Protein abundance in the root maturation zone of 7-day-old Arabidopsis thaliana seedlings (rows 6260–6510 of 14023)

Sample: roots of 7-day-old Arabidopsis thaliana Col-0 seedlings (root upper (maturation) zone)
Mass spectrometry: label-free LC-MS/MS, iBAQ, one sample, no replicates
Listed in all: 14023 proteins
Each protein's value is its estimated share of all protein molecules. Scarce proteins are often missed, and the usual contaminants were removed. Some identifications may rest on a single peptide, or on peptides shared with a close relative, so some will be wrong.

At5g20180 (Ribosomal protein): 7.9 ppm; APP2 (Aminopeptidase P2): 7.9 ppm; AP2 (Floral homeotic protein APETALA 2): 7.9 ppm; HINT4 (Bifunctional adenosine 5'-phosphosulfate phosphorylase/adenylylsulfatase HINT4): 7.9 ppm; At1g69980 (At1g69980): 7.9 ppm; ALG11 (GDP-Man:Man(3)GlcNAc(2)-PP-Dol alpha-1,2-mannosyltransferase): 7.9 ppm; At3g29130 (KxDL motif protein): 7.9 ppm; AT1G61980: 7.9 ppm; At3g09470 (UNC93-like protein 3): 7.9 ppm; IPK1 (Inositol-pentakisphosphate 2-kinase): 7.9 ppm; RH22 (DEAD-box ATP-dependent RNA helicase 22): 7.8 ppm; At5g64816 (Uncharacterized protein At5g64816): 7.8 ppm; CPK13 (Calcium-dependent protein kinase 13): 7.8 ppm; ASIL2 (Trihelix transcription factor ASIL2): 7.8 ppm; At1g07970 (Cytochrome B561, amino-terminal protein): 7.8 ppm; At1g29020 (Calcium-binding EF-hand family protein): 7.8 ppm; RFC3 (Replication factor C subunit 3): 7.8 ppm; KTI12 (Protein KTI12 homolog): 7.8 ppm; TOM7-2 (Mitochondrial import receptor subunit TOM7-2): 7.8 ppm; At4g28100 (Uncharacterized GPI-anchored protein At4g28100): 7.8 ppm; DSEL (Phospholipase A1-IIgamma): 7.8 ppm; At4g01210 (Uncharacterized protein AT4g01210): 7.8 ppm; At1g27595 (Symplekin): 7.8 ppm; LYK4 (LysM domain receptor-like kinase 4): 7.8 ppm; WRKY4 (Probable WRKY transcription factor 4): 7.8 ppm; UBP23 (Ubiquitin carboxyl-terminal hydrolase 23): 7.8 ppm; DGD2 (Digalactosyldiacylglycerol synthase 2, chloroplastic): 7.8 ppm; CPL2 (RNA polymerase II C-terminal domain phosphatase-like 2): 7.8 ppm; At3g24530 (AAA-type ATPase family protein / ankyrin repeat family protein): 7.8 ppm; SKIP22 (F-box protein SKIP22): 7.8 ppm.
At1g19240 (T29M8.11): 7.8 ppm; At3g20720 (Amino-terminal region of chorein): 7.8 ppm; IBR5 (Protein-tyrosine-phosphatase IBR5): 7.8 ppm; CPN60A2 (Chaperonin 60 subunit alpha 2, chloroplastic): 7.8 ppm; CHR24 (Protein CHROMATIN REMODELING 24): 7.8 ppm; MKK4 (Mitogen-activated protein kinase kinase 4): 7.8 ppm; At5g43910 (PfkB-like carbohydrate kinase family protein): 7.7 ppm; MAP1D (Methionine aminopeptidase 1D, chloroplastic/mitochondrial): 7.7 ppm; 4CLL2 (4-coumarate--CoA ligase-like 2): 7.7 ppm; THO7B (THO complex subunit 7B): 7.7 ppm; At1g67320 (Probable DNA primase large subunit): 7.7 ppm; At5g53310 ((thale cress) hypothetical protein): 7.7 ppm; MLO1 (MLO-like protein 1): 7.7 ppm; AT5G58210: 7.7 ppm; MIOX2 (Inositol oxygenase 2): 7.7 ppm; At5g66810 (CTLH domain-containing protein): 7.7 ppm; MEMB11 (Membrin-11): 7.7 ppm; NPR5 (Regulatory protein NPR5): 7.7 ppm; At1g50620 (PHD-type domain-containing protein): 7.7 ppm; POLD2 (DNA polymerase delta small subunit): 7.7 ppm; UXS6 (UDP-glucuronic acid decarboxylase 6): 7.7 ppm; At1g70280 (NHL domain-containing protein): 7.7 ppm; At1g03280 (TFIIE-alpha 1): 7.7 ppm; RFS4 (Probable galactinol--sucrose galactosyltransferase 4): 7.7 ppm; BEN1 (Protein BRI1-5 ENHANCED 1): 7.7 ppm; At5g43720 (rRNA-processing protein EFG1): 7.7 ppm; At1g48210 (Protein kinase superfamily protein): 7.7 ppm; TTM2 (Inorganic pyrophosphatase TTM2): 7.7 ppm; At5g18800 (NADH dehydrogenase [ubiquinone] 1 alpha subcomplex subunit 8-B): 7.7 ppm; SAC3A (SAC3 family protein A): 7.7 ppm.
HSFA5 (Heat stress transcription factor A-5): 7.7 ppm; PAH2 (Phosphatidate phosphatase PAH2): 7.7 ppm; GAUT10 (Probable galacturonosyltransferase 10): 7.7 ppm; UGT84A3 (UDP-glycosyltransferase 84A3): 7.7 ppm; At4g01410 (At4g01410): 7.7 ppm; MRE11 (Double-strand break repair protein MRE11): 7.7 ppm; M3KE1 (MAP3K epsilon protein kinase 1): 7.7 ppm; ATP6-1 (ATP synthase subunit a-1): 7.7 ppm; HSCB (Iron-sulfur cluster co-chaperone protein HscB homolog): 7.7 ppm; IQD14 (Protein IQ-DOMAIN 14): 7.7 ppm; At3g05500 (REF/SRPP-like protein At3g05500): 7.7 ppm; IQD30 (Protein IQ-DOMAIN 30): 7.7 ppm; BAGP1 (BAG-associated GRAM protein 1): 7.7 ppm; At4g15630 (CASP-like protein 1E1): 7.7 ppm; At5g52220 (Chromosome transmission fidelity-like protein): 7.7 ppm; At5g05960 (AT5G05960 protein): 7.7 ppm; SAMC2 (Probable S-adenosylmethionine carrier 2, chloroplastic): 7.7 ppm; At2g44230 (At2g44230/F4I1.4): 7.7 ppm; B'THETA (Serine/threonine protein phosphatase 2A 57 kDa regulatory subunit B' theta isoform): 7.6 ppm; At1g76440 ((thale cress) hypothetical protein): 7.6 ppm; TRM10: 7.6 ppm; At2g38600 (HAD superfamily, subfamily IIIB acid phosphatase): 7.6 ppm; BIG4 (Brefeldin A-inhibited guanine nucleotide-exchange protein 4): 7.6 ppm; At5g17510 (Glutamine-rich protein): 7.6 ppm; PMP22 (Peroxisomal membrane protein PMP22): 7.6 ppm; CLPT1 (ATP-dependent Clp protease ATP-binding subunit CLPT1, chloroplastic): 7.6 ppm; At2g23090 (Uncharacterized protein At2g23090): 7.6 ppm; OEP21B (Outer envelope pore protein 21B, chloroplastic): 7.6 ppm; TIM21 (Probable mitochondrial import inner membrane translocase subunit TIM21): 7.6 ppm; At3g07030 (Alba DNA/RNA-binding protein): 7.6 ppm.
At1g63310 (Uncharacterized protein At1g63310): 7.6 ppm; At1g72410 (COP1-interacting protein-like protein): 7.6 ppm; At5g18230 (Uncharacterized protein At5g18230): 7.6 ppm; At1g28080 (RING finger protein): 7.6 ppm; DSPTP1B (Dual specificity protein phosphatase 1B): 7.6 ppm; EMB514 (Protein EMBRYO DEFECTIVE 514): 7.6 ppm; PIN2 (Auxin efflux carrier component 2): 7.6 ppm; At4g25660 (At4g25660): 7.6 ppm; KU80 (ATP-dependent DNA helicase 2 subunit KU80): 7.6 ppm; At5g15690 (Zinc ion binding protein): 7.6 ppm; PIS1 (CDP-diacylglycerol--inositol 3-phosphatidyltransferase 1): 7.6 ppm; At5g25820 (Exostosin family protein): 7.6 ppm; AT3G46930: 7.6 ppm; At5g24810 (ABC1 family protein): 7.6 ppm; At2g39670 (Radical SAM superfamily protein): 7.6 ppm; NCRK (Receptor-like serine/threonine-protein kinase NCRK): 7.6 ppm; NEK7 (Serine/threonine-protein kinase Nek7): 7.6 ppm; B''DELTA (Probable serine/threonine protein phosphatase 2A regulatory subunit B''delta): 7.6 ppm; ERG (GTP-binding protein ERG): 7.6 ppm; rpoC2 (DNA-directed RNA polymerase subunit beta''): 7.6 ppm; CYP94C1 (Cytochrome P450 94C1): 7.6 ppm; RBL4 (RHOMBOID-like protein 4): 7.6 ppm; ARP6 (Actin-related protein 6): 7.6 ppm; HAG1 (Histone acetyltransferase GCN5): 7.6 ppm; At1g26750 (Small ribosomal subunit protein mS23): 7.6 ppm; PLM (Protein PHLOEM UNLOADING MODULATOR): 7.6 ppm; RPL35 (Large ribosomal subunit protein bL35c): 7.6 ppm; At2g42690 (Phospholipase A1-IIdelta): 7.6 ppm; At1g11905 (Endoplasmic reticulum transmembrane protein): 7.5 ppm; B3GALT14 (Probable beta-1,3-galactosyltransferase 14): 7.5 ppm.
At4g01390 (Uncharacterized protein AT4g01390): 7.5 ppm; PDC4 (Pyruvate decarboxylase 4): 7.5 ppm; TMN4 (Transmembrane 9 superfamily member 4): 7.5 ppm; At3g03305 (Putative metallophosphoesterase At3g03305): 7.5 ppm; KU70 (ATP-dependent DNA helicase 2 subunit KU70): 7.5 ppm; NDC1 (Alternative NAD(P)H-ubiquinone oxidoreductase C1, chloroplastic/mitochondrial): 7.5 ppm; APC6 (Anaphase-promoting complex subunit 6): 7.5 ppm; PROT1 (Proline transporter 1): 7.5 ppm; SIZ1 (E3 SUMO-protein ligase SIZ1): 7.5 ppm; SUS5 (Sucrose synthase 5): 7.5 ppm; SUS3 (Sucrose synthase 3): 7.5 ppm; At1g14220 (F7A19.32 protein): 7.5 ppm; GET1 (Protein GET1): 7.5 ppm; At1g49740 ((thale cress) hypothetical protein): 7.5 ppm; RABA2D (Ras-related protein RABA2d): 7.5 ppm; PYL4 (Abscisic acid receptor PYL4): 7.5 ppm; At4g35750 (AT4G35750 protein): 7.5 ppm; SCL1 (Scarecrow-like protein 1): 7.5 ppm; S8H (Scopoletin 8-hydroxylase): 7.5 ppm; At4g38260 ((thale cress) hypothetical protein): 7.5 ppm; RUK (Serine/threonine-protein kinase RUNKEL): 7.5 ppm; PDLP6 (Plasmodesmata-located protein 6): 7.5 ppm; AZG1 (Adenine/guanine permease AZG1): 7.5 ppm; MCTP6 (Multiple C2 domain and transmembrane region protein 6): 7.5 ppm; At1g23460 (endo-polygalacturonase): 7.5 ppm; ORP3A (Oxysterol-binding protein-related protein 3A): 7.5 ppm; OSB3 (Protein OSB3, chloroplastic/mitochondrial): 7.5 ppm; ATOBGM (Probable GTP-binding protein OBGM, mitochondrial): 7.4 ppm; AT1G03830: 7.4 ppm; PIRL5 (Plant intracellular Ras-group-related LRR protein 5): 7.4 ppm.
At5g53090 (NAD(P)-binding Rossmann-fold superfamily protein): 7.4 ppm; GUX5 (Putative UDP-glucuronate:xylan alpha-glucuronosyltransferase 5): 7.4 ppm; SOT5 (Cytosolic sulfotransferase 5): 7.4 ppm; At2g45260 (Myosin-4 protein (DUF641)): 7.4 ppm; At4g31130 ((thale cress) hypothetical protein): 7.4 ppm; GNT2 (Alpha-1,6-mannosyl-glycoprotein 2-beta-N-acetylglucosaminyltransferase): 7.4 ppm; At4g18340 (glucan endo-1,3-beta-D-glucosidase): 7.4 ppm; AAO3 (Abscisic-aldehyde oxidase): 7.4 ppm; P67 (Pentatricopeptide repeat-containing protein At4g16390, chloroplastic): 7.4 ppm; At2g32000 (DNA topoisomerase 3-beta): 7.4 ppm; DTX36 (Protein DETOXIFICATION 36): 7.4 ppm; PBL36 (Serine/threonine-protein kinase PBL36): 7.4 ppm; RPT2 (Root phototropism protein 2): 7.4 ppm; LSF2 (Phosphoglucan phosphatase LSF2, chloroplastic): 7.4 ppm; PAH1 (Phosphatidate phosphatase PAH1): 7.4 ppm; SAP9 (Zinc finger A20 and AN1 domain-containing stress-associated protein 9): 7.4 ppm; SIRB (Sirohydrochlorin ferrochelatase, chloroplastic): 7.4 ppm; At4g18593 (Probable inactive dual specificity protein phosphatase-like At4g18593): 7.4 ppm; AGD4 (ADP-ribosylation factor GTPase-activating protein AGD4): 7.4 ppm; FPGS2 (Folylpolyglutamate synthase): 7.4 ppm; NHD1 (Sodium/proton antiporter 1): 7.4 ppm; AOX1B (Ubiquinol oxidase 1b, mitochondrial): 7.4 ppm; STE1 (Delta(7)-sterol-C5(6)-desaturase 1): 7.4 ppm; LPAT1 (1-acyl-sn-glycerol-3-phosphate acyltransferase LPAT1, chloroplastic): 7.4 ppm; SULTR4;1 (Sulfate transporter 4.1, chloroplastic): 7.4 ppm; At4g37310 (Cytochrome P450 like protein): 7.4 ppm; At1g49310 (At1g49310): 7.4 ppm; At5g39090 (Uncharacterized protein): 7.4 ppm; AT5G55210: 7.4 ppm; At1g71780 (WD repeat protein): 7.4 ppm.
At5g46850 (Phosphatidylinositol-glycan biosynthesis class X-like protein): 7.4 ppm; At5g62210 (Embryo-specific protein 3): 7.4 ppm; At2g37020 (Translin family protein): 7.4 ppm; PME33 (Probable pectinesterase/pectinesterase inhibitor 33): 7.4 ppm; TOR (Serine/threonine-protein kinase TOR): 7.4 ppm; SUVH9 (Histone-lysine N-methyltransferase family member SUVH9): 7.4 ppm; FTSHI3 (Probable inactive ATP-dependent zinc metalloprotease FTSHI 3, chloroplastic): 7.4 ppm; At5g16930 (AAA+ ATPase domain-containing protein): 7.3 ppm; CRYD (Cryptochrome DASH, chloroplastic/mitochondrial): 7.3 ppm; TTM3 (Triphosphate tunnel metalloenzyme 3): 7.3 ppm; At2g14880 (DM2 domain-containing protein): 7.3 ppm; At5g28830 (Calcium-binding EF hand family protein): 7.3 ppm; GATA28 (GATA transcription factor 28): 7.3 ppm; MKK3 (Mitogen-activated protein kinase kinase 3): 7.3 ppm; CYP81F2 (Cytochrome P450 81F2): 7.3 ppm; MCTP9 (Multiple C2 domain and transmembrane region protein 9): 7.3 ppm; At2g18850 (Uncharacterized protein At2g18850): 7.3 ppm; ARID6 (AT-rich interactive domain-containing protein 6): 7.3 ppm; At1g16270 (Putative Ser/Thr protein kinase): 7.3 ppm; At4g04670 (tRNA wybutosine-synthesizing protein 2/3/4): 7.3 ppm; At3g57930 ((thale cress) hypothetical protein): 7.3 ppm; AUX1 (Auxin transporter protein 1): 7.3 ppm; ZHD1 (Zinc-finger homeodomain protein 1): 7.3 ppm; At3g01660 (At3g01660): 7.3 ppm; ADT4 (Arogenate dehydratase 4, chloroplastic): 7.3 ppm; At5g67290 (Uncharacterized protein At5g67290): 7.3 ppm; TOP6B (DNA topoisomerase 6 subunit B): 7.3 ppm; LRK10L-2.6 (Protein SUPPRESSOR OF NPR1-1 CONSTITUTIVE 4): 7.3 ppm; ATG9 (Autophagy-related protein 9): 7.3 ppm; At4g03610 (Metallo-hydrolase/oxidoreductase superfamily protein): 7.3 ppm.
DMT1 (DNA (cytosine-5)-methyltransferase 1): 7.3 ppm; ALMT9 (Aluminum-activated malate transporter 9): 7.3 ppm; AL6 (PHD finger protein ALFIN-LIKE 6): 7.3 ppm; EAP3 (Protein ENDOPLASMIC RETICULUM-ARRESTED PEN3): 7.3 ppm; At3g19650 (At3g19650): 7.3 ppm; EXO70C2 (Exocyst complex component EXO70C2): 7.3 ppm; DMS3 (Protein DEFECTIVE IN MERISTEM SILENCING 3): 7.3 ppm; At1g05785 (Got1/Sft2-like vescicle transport protein family): 7.3 ppm; BET11 (Bet1-like SNARE 1-1): 7.3 ppm; PLT5 (Polyol transporter 5): 7.3 ppm; DTX30 (Protein DETOXIFICATION 30): 7.3 ppm; At1g55360 (Uncharacterized protein At1g55360): 7.3 ppm; ING2 (PHD finger protein ING2): 7.3 ppm; IQM3 (IQ domain-containing protein IQM3): 7.3 ppm; CYCL1-1 (Cyclin-L1-1): 7.3 ppm; NRPC2 (DNA-directed RNA polymerase III subunit 2): 7.3 ppm; At1g12500 (Probable sugar phosphate/phosphate translocator At1g12500): 7.2 ppm; MED16 (Mediator of RNA polymerase II transcription subunit 16): 7.2 ppm; RBOHG (Putative respiratory burst oxidase homolog protein G): 7.2 ppm; ELF5 (Protein EARLY FLOWERING 5): 7.2 ppm; CEN (Protein CENTRORADIALIS-like): 7.2 ppm; CHLI1 (Magnesium-chelatase subunit ChlI-1, chloroplastic): 7.2 ppm; At1g09290 (Uncharacterized protein At1g09290): 7.2 ppm; DPMS1 (Dolichol-phosphate mannosyltransferase subunit 1): 7.2 ppm; CCR4-6 (Carbon catabolite repressor protein 4 homolog 6): 7.2 ppm; LOH1 (Ceramide synthase LOH1): 7.2 ppm; MDC12.19 (Protein GET4): 7.2 ppm; LDL1 (Lysine-specific histone demethylase 1 homolog 1): 7.2 ppm; VPS60-1 (Vacuolar protein sorting-associated protein 60.1): 7.2 ppm; BRL2 (Serine/threonine-protein kinase BRI1-like 2): 7.2 ppm.
AT1G31870: 7.2 ppm; WDL3 (Protein WVD2-like 3): 7.2 ppm; PSBR (Photosystem II 10 kDa polypeptide, chloroplastic): 7.2 ppm; CAD8 (Cinnamyl alcohol dehydrogenase 8): 7.2 ppm; AT3G05990: 7.2 ppm; APUM6 (Pumilio homolog 6, chloroplastic): 7.2 ppm; At4g10470 (At4g10470): 7.2 ppm; At5g47190 (Large ribosomal subunit protein bL19cy): 7.2 ppm; FTB (Protein farnesyltransferase subunit beta): 7.2 ppm; At5g12050 (Protein BIG GRAIN 1-like D): 7.2 ppm; At1g44960 (SNARE associated Golgi protein family): 7.2 ppm.